# 3-Hydroxy-2-methylpyridine sulfate

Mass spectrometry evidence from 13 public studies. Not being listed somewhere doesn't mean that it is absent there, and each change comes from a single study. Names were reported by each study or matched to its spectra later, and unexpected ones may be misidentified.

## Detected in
- blood plasma (Homo sapiens); 5 studies
- blood serum (Homo sapiens); 4 studies
- urine (Homo sapiens); 2 studies
- breast milk (Homo sapiens); 1 study
- blood serum (Mus musculus); 1 study
- fetal serum (Mus musculus); 1 study
- blood serum (Rattus norvegicus); 1 study

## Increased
- ultra-processed diet vs unprocessed diet (2 weeks each, crossover), in urine (spot and 24-h) of adults in an inpatient feeding trial: 4.1x (n=20)